# Metabolite and lipid changes in human left-sided tubular colon adenocarcinoma versus matched normal colon (reversed-phase LC-MS, positive mode)

Left-sided tubular colon adenocarcinomas were compared with normal colon from the same patients. Extracts were analysed by reversed-phase LC-MS in positive ion mode.

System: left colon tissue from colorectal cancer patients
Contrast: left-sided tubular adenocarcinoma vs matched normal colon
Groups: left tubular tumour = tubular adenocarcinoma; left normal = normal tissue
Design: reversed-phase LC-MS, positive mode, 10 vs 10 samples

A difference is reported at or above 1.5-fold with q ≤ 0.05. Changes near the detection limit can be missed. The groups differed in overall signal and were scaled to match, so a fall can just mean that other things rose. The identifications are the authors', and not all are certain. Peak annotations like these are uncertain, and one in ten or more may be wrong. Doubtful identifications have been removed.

Of 64 compounds tested, 4 were higher and 6 lower in “left tubular tumour” than in “left normal”.

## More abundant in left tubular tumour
N-Formylkynurenine  5.4-fold, 10/10 agree
N1-Acetylspermine  2.6-fold, 10/10 agree
PC 32:1  2.4-fold, 10/10 agree
2-Aminoadipic acid  2.4-fold, 9/10 agree

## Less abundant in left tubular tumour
Uric acid  5.2-fold, 10/10 agree
4-Guanidinobutanoic acid  2.4-fold, 9/10 agree
Glu-Ala  2.3-fold, 10/10 agree
Histamine  2-fold, 10/10 agree
Urocanic acid  1.7-fold, 10/10 agree
Creatine  1.7-fold, 10/10 agree

N-formylkynurenine, the first product of tryptophan oxidation, is 5.4-fold higher in tumour, and N1-acetylspermine from polyamine catabolism is 2.6-fold higher. Uric acid is 5.2-fold lower. The histidine-derived compounds histamine and urocanic acid are also lower in tumour.